**Metabolites detected in maize rhizosphere soil from a vanadium pot experiment (positive-mode LC-MS)**

Rhizosphere soil was sampled from potted maize grown under three conditions: without added vanadium, with pentavalent vanadium, and with vanadium plus inoculation by a bacterial strain, ST-1. The strain is reported to improve plant growth under vanadium stress. Metabolites were extracted in methanol–water and identified by untargeted reverse-phase LC-MS in positive ion mode. The names are pooled over all conditions.

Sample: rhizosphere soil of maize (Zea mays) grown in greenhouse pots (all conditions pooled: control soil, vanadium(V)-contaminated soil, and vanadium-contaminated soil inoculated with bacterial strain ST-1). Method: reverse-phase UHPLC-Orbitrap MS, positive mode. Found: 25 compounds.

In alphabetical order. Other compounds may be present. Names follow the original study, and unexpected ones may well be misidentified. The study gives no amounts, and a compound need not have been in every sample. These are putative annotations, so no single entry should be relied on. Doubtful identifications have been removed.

5'-Methylthioadenosine; Adenine; Adenosine; Choline; Cytosine; Deoxyadenosine; gamma-Glu-Val; Glutamic acid; Glycerophosphocholine; Guanine; HDMBOA 2-glucoside; Hypoxanthine; Ile-Glu; Inosine; Leu-Pro; LPC 18:2; Lys-Glu; Nicotinic acid; Phenylalanine; Pipecolic acid; Pyridoxine; Trigonelline; Tryptophan; Tyrosine; Val-Phe.

HDMBOA 2-glucoside is a benzoxazinoid, a class of defence compounds characteristic of maize and other grasses, and points to root-derived material in the soil. The rest of the list is dominated by nucleobases and nucleosides (adenine, guanine, hypoxanthine, inosine), aromatic amino acids and dipeptides, together with small osmolytes such as choline and trigonelline. Identifications from untargeted matching in soil should be treated as tentative.